# Metabolite changes in Nipponbare rice grains between 28 and 42 days after flowering

Grains of the japonica rice cultivar Nipponbare were harvested from field-grown plants at 28 days after flowering, around desiccation, and at 42 days, when the grain is mature and entering dormancy. Freeze-dried grain powder was extracted with methanol, chloroform and water, and the polar phase was profiled by GC-MS after derivatization. Amounts are relative and per unit of dry grain powder.

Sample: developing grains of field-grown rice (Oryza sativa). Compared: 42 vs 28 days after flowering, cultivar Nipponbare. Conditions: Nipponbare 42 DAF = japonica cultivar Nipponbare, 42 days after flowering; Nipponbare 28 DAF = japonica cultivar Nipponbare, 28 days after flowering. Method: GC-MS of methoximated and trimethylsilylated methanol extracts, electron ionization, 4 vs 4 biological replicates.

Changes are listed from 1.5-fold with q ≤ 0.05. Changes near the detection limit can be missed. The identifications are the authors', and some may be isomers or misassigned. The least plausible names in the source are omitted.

Of 30 compounds tested, 2 were higher and 8 lower in “Nipponbare 42 DAF” than in “Nipponbare 28 DAF”.

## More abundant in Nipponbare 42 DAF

| compound | fold change |
| --- | --- |
| Histidine | 8.2-fold |
| Galactose | 1.8-fold |

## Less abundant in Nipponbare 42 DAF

| compound | fold change |
| --- | --- |
| Phosphate | 3.2-fold |
| Uracil | 2.4-fold |
| Alanine | 2.3-fold |
| Maltose | 2.2-fold |
| Adenine | 2-fold |
| Threonic acid | 1.8-fold |
| Galactinol | 1.6-fold |
| Glyceric acid | 1.6-fold |

At the later stage free phosphate, uracil, alanine, maltose and adenine are lower, while histidine and galactose are higher.